# Dimethylguanosine

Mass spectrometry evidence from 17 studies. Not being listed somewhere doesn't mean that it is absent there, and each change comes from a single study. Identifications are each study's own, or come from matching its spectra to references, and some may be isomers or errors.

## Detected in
  blood (Homo sapiens) — 7 studies
  urine (Homo sapiens) — 5 studies
  blood plasma (Homo sapiens) — 4 studies
  red blood cells (Homo sapiens) — 3 studies
  cultured cells (Schizosaccharomyces pombe) — 3 studies
  saliva (Homo sapiens) — 1 study
  skin (Mus musculus) — 1 study
  blood (Mus musculus) — 1 study

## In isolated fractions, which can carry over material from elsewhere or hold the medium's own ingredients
  red blood cells, erythrocytes (Homo sapiens) — 1 study

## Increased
  myotubes differentiated in culture from mouse C2C12 myoblasts | 200 µM resveratrol (4 h) vs untreated | 7.1× (n=3)
  Schizosaccharomyces pombe 972 h- cells grown in EMM2 minimal medium | 0.03% glucose vs 2% glucose | 1.8× (n=3)
  Schizosaccharomyces pombe 972 h- cells grown in EMM2 minimal medium | 0.04% glucose vs 2% glucose | 1.7× (n=3)